# 5'-Deoxyadenosine

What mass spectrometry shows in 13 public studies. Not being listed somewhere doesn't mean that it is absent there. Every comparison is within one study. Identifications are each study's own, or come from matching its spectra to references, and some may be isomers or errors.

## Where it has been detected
• feces (Homo sapiens)	2 studies
• cultured cells (Acidithiobacillus ferrooxidans)	1 study
• cultured cells (Bacteria)	1 study
• cultured cells (Chaetoceros affinis)	1 study
• cultured cells (Escherichia coli)	1 study
• H1792 cells (Homo sapiens)	1 study
• MDA-MB-231 cells (Homo sapiens)	1 study
• feces (Mus musculus)	1 study
• peritoneal macrophages (Mus musculus)	1 study
• cultured cells (Staphylococcus aureus)	1 study

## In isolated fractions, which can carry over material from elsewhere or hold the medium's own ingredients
• cultured cells, culture medium (Enterococcus faecium)	1 study
• seawater, dissolved fraction (microbial community)	1 study

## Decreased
• cultured cells of the coccolithophore Gephyrocapsa oceanica RCC1303 | nitrogen stress vs nutrient replete | 2.4-fold (n=3)
• cultured cells of the raphidophyte Heterosigma akashiwo CCMP2393 | nitrogen stress vs nutrient replete | 2.9-fold (n=3)